## Metabolites detected in coral reef and mangrove sediment porewater from Belize by GC-MS

Porewater, the seawater held between sediment grains, was drawn at several depths below the sediment surface at coralline and mangrove sites in Belize. The salty water was dried, freed of residual water with toluene and derivatized (methoximation followed by trimethylsilylation) so that small polar metabolites could be measured by gas chromatography–mass spectrometry without first removing salt. Compounds were named by matching spectra to a reference library and confirmed with authentic standards.

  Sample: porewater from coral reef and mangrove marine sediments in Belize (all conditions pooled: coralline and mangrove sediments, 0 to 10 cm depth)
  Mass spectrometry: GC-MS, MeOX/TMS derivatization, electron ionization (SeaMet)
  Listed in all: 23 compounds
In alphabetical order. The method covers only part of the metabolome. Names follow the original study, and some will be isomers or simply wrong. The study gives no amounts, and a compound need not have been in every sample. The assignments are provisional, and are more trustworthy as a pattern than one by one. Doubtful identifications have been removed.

Acetic acid; Arachidic acid; Azelaic acid; Fructose; Galactose; Glycerol; Glycine; Heptadecanoic acid; Lactic acid; Lauric acid; Mannitol; MG 18:0.
Myristic acid; Nonadecanoic acid; Palmitic acid; Pentadecanoic acid; Pinitol; Propionic acid; Stearic acid; Succinic acid; Sucrose; Trehalose; Valeric acid.

The named compounds fall into a few primary-metabolite classes: saturated fatty acids with both even and odd chain lengths from C12 to C20, the monoacylglycerol MG 18:0, sugars such as sucrose, trehalose, fructose and galactose, the polyols mannitol, glycerol and pinitol, the amino acid glycine, and small organic acids including lactic, succinic and short-chain fatty acids. The list pools both habitats and depths from 0 to 10 cm, so it says nothing about where each compound was found or how much of it was present.